2,3-Bisphosphoglyceric acid

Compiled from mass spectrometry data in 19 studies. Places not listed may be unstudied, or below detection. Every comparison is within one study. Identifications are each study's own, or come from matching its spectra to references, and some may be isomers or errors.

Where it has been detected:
- liver (Bos grunniens) [1 study]
- trophozoites (Giardia duodenalis) [1 study]
- erythroblasts (Homo sapiens) [1 study]
- HCCLM3 cells (Homo sapiens) [1 study]
- PC-3M cells (Homo sapiens) [1 study]
- patient-derived xenograft tumor (Homo sapiens with Mus musculus) [1 study]
- leukocytes (Homo sapiens) [1 study]
- SCC13 cells (Homo sapiens) [1 study]
- small cell lung cancer cells (Homo sapiens) [1 study]
- Lu-139 xenograft tumor (Homo sapiens with Mus musculus) [1 study]
- xenograft tumor (Homo sapiens with Mus musculus) [1 study]
- ascending aorta (Homo sapiens) [1 study]
- blood serum (Homo sapiens) [1 study]
- pancreas (Homo sapiens) [1 study]
- HepG2 cells (Homo sapiens) [1 study]
- liver (Mus musculus) [1 study]
- blood plasma (Mus musculus) [1 study]
- J2 macrophages (Mus musculus) [1 study]
- J2 macrophages (Mus musculus with Cowpox virus) [1 study]
- placenta (Mus musculus) [1 study]
- blood serum (Mus musculus) [1 study]
- kidney (Rattus norvegicus) [1 study]

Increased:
- podophyllotoxin (20 mg/kg/day) vs control, in serum of Sprague-Dawley rats: 2.6x (n=7)
- podophyllotoxin (20 mg/kg/day) vs control, in kidney of Sprague-Dawley rats: 1.5x (n=7)

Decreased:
- 0.2 µM DZNep (4 days) vs DMSO, in human erythroblasts differentiated in culture from cord blood CD34+ cells: 3.2x (n=3)
- KMT9α siRNA knockdown vs control siRNA (72 h), in human PC-3M prostate cancer cells: 7.9x (n=6)
- GNE-617 (collected day 5) vs no inhibitor, both on niacin-free diet, in Lu-139 small cell lung carcinoma xenograft tumours grown subcutaneously in NOG mice: 2.5x (n=5)
- GNE-617 (collected day 7) vs no inhibitor, both on niacin-free diet, in Lu-139 small cell lung carcinoma xenograft tumours grown subcutaneously in NOG mice: 5.9x (n=5)